== Metabolite levels along the mouse gut in control and alcohol-drinking C57BL/6 mice ==

Male C57BL/6 mice drank 30% alcohol or plain water for 8 weeks. Contents were then scraped from the duodenum, jejunum, ileum and colon. Each segment's contents were profiled by untargeted negative-mode LC-MS/MS, allowing comparison both along the gut and between drinking conditions.

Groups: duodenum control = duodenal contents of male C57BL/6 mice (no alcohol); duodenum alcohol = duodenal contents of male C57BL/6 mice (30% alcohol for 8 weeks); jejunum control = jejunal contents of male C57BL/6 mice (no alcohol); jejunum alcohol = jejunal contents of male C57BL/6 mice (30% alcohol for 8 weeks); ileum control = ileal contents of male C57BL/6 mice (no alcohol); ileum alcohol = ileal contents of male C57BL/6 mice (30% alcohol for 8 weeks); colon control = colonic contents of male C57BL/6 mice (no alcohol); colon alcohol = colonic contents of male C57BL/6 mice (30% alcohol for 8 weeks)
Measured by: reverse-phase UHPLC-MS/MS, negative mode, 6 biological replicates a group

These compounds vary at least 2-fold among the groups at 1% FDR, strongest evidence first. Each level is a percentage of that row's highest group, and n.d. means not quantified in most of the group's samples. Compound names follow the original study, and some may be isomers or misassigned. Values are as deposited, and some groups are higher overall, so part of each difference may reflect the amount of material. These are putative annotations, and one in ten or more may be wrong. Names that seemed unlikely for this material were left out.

molecule,duodenum control,duodenum alcohol,jejunum control,jejunum alcohol,ileum control,ileum alcohol,colon control,colon alcohol
N-Acetylneuraminic acid,10,7,9,8,18,6,51,100
Ethyl glucuronide,<1,28,2,73,4,100,4,22
Suberic acid,9,4,7,7,19,13,70,100
Glutaric acid,6,6,4,5,7,6,84,100
3-Ureidopropionic acid,63,69,81,93,61,100,6,5
Azelaic acid,9,5,7,9,16,16,55,100
Xanthurenic acid,5,3,3,7,11,13,100,25
2-Hydroxy-3-methylbutyric acid,15,14,11,12,21,18,80,100
Kynurenine,7,5,8,6,21,9,100,37
Picolinic acid,30,12,37,19,53,42,100,69
Isobutyrylglycine,14,24,11,22,18,37,41,100
Soyasaponin I,11,8,17,25,53,100,11,6
4-Pyridoxic acid,10,6,11,13,50,34,100,86
Docosahexaenoic acid,21,9,13,21,82,82,54,100
Arachidonic acid,19,10,14,27,87,79,79,100
Pimelic acid,9,5,7,9,15,10,67,100
Carbamoylaspartic acid,5,26,5,20,30,36,16,100
MG 18:2,28,100,15,73,13,25,6,78
N-Acetyltyrosine,15,16,21,15,59,47,100,87
Methylsuccinic acid,17,25,13,24,17,44,30,100
EPA,17,13,12,19,87,73,62,100
Histidine,67,70,81,84,57,100,13,20
Linoleic acid,26,13,13,27,87,100,27,81
Orotic acid,8,13,9,17,20,20,25,100
Pentadecanoic acid,10,7,8,18,35,60,30,100
LPE 18:2,48,100,24,84,81,58,37,16
3-Hydroxybutyric acid,22,30,17,20,28,30,50,100
N-Acetylaspartic acid,22,17,25,19,23,40,100,74
N-Acetylglucosamine,15,22,25,27,52,54,100,72
Xanthosine,100,29,61,27,60,10,81,79
N-Acetylmethionine,34,17,35,36,65,90,91,100
Lauric acid,26,10,19,27,66,96,34,100
Serine,40,53,57,79,52,100,19,33
Asp-Glu,73,100,64,83,75,75,22,45
IMP,15,15,13,13,18,18,28,100
Glucose,23,40,21,37,36,51,57,100
Deoxyuridine,14,9,72,100,7,20,11,12
Caffeic acid,50,15,37,15,43,54,100,74
Phenylpyruvic acid,42,17,52,32,73,75,100,81
Uric acid,53,100,48,90,55,97,24,38
Fructose,24,26,24,30,50,58,76,100
Xanthine,54,32,57,27,51,20,84,100
Riboflavin,96,42,100,77,34,58,18,35
2-Oxoglutaric acid,45,28,36,29,45,30,100,75
Ala-Trp,61,100,44,51,18,40,18,27
Stearic acid,55,40,22,39,45,65,50,100
Gluconic acid,59,46,74,76,85,100,27,28
Citrulline,22,39,33,31,57,48,100,49
Glyceric acid,38,71,30,64,80,100,51,88
N-Acetylalanine,40,53,43,68,63,100,44,65
Pantothenic acid,49,45,45,43,85,43,100,90

Ethyl glucuronide, a glucuronide conjugate of ethanol, is near background in all control segments and rises in every alcohol group. It is highest in the ileum. 3-Ureidopropionic acid and histidine are high throughout the small intestine but low in the colon, whereas dicarboxylic acids (glutaric, pimelic, suberic, azelaic) and N-acetylneuraminic acid are highest in colonic contents.